Lipids detected in feces of adult male C57BL/6J mice

Feces from 8-week-old male C57BL/6J mice were extracted and analysed by reversed-phase liquid chromatography–tandem mass spectrometry in positive ion mode, as part of a study that locates double bonds in lipids with oxygen attachment dissociation. Fecal lipids come from the host, the diet and the gut microbial community.

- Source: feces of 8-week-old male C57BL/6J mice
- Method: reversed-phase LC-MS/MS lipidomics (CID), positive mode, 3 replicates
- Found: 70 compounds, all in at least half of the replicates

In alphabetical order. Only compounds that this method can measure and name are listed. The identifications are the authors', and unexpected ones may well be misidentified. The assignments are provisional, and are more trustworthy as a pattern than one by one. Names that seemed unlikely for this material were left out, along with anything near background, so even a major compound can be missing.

- Cer 18:0;O2/16:0
- Cer 18:0;O2/16:0;O
- Cer 18:0;O2/18:0;O
- Cer 18:0;O2/22:0
- Cer 18:0;O2/23:0
- Cer 18:0;O2/24:0
- Cer 18:0;O2/28:0
- Cer 18:0;O3/16:0;(2OH)
- Cer 18:0;O3/18:0
- Cer 18:0;O3/18:0;(2OH)
- Cer 18:0;O3/20:0;(2OH)
- Cer 18:0;O3/22:0;(2OH)
- Cer 18:0;O3/23:0;(2OH)
- Cer 18:0;O3/24:0;(2OH)
- Cer 18:0;O3/24:1;(2OH)
- Cer 18:1;O2/16:0
- Cer 18:1;O2/16:0;(2OH)
- Cer 18:1;O2/17:0
- Cer 18:1;O2/18:0
- Cer 18:1;O2/18:1
- Cer 18:1;O2/20:0;(2OH)
- Cer 18:1;O2/20:0;O
- Cer 18:1;O2/24:0
- Cer 18:1;O3/22:0;(2OH)
- Cer 20:0;O2/18:0
- Cer 20:0;O2/18:0;(2OH)
- HexCer 18:0;O2/16:0;O
- HexCer 18:0;O3/22:0;(2OH)
- HexCer 18:1;O2/16:0;O
- HexCer 18:2;O2/20:0;O
- LPC 18:2
- LPC 22:1
- LPC 24:1
- LPC 26:0
- LPC O-16:1
- LPC O-18:0
- LPC O-18:1
- LPC O-18:2
- LPE 14:0
- LPE 15:0
- LPE 16:0
- LPE 18:2
- LPE O-16:1
- LPE O-18:0
- LPE O-20:0
- LPE O-20:1
- NAE 18:1
- NAE 18:2
- NAE 20:1
- NAGly 16:0;O(FA 15:0)
- NAGly 17:0;O(FA 15:0)
- NAOrn 17:0;O(FA 15:0)
- NAOrn 17:0;O(FA 16:0)
- NAOrn 17:0;O(FA 18:0)
- NAOrn 18:0;O(FA 16:0)
- NAOrn 18:0;O(FA 17:0)
- NAOrn 18:0;O(FA 18:0)
- Palmitoylethanolamide
- PC 18:0_20:5
- PE 14:0_15:0
- PE 15:0_16:0
- PE 15:0_18:2
- PE O-35:1
- SM 32:0;O2
- SM 34:0;O2
- SPB 18:0;O2
- SPB 18:1;O2
- SPB 20:0;O2
- ST 27:2;O
- ST 28:2;O

Ornithine and glycine lipids carrying a 3-hydroxy fatty acid, which are made by gut bacteria such as Bacteroidetes, appear alongside many ceramides built on a saturated sphinganine (18:0;O2) base, a type also produced by Bacteroides. Odd-chain phosphatidylethanolamines (15:0) point to bacterial membranes as well. Sterols such as ST 28:2;O may partly come from plant material in the diet.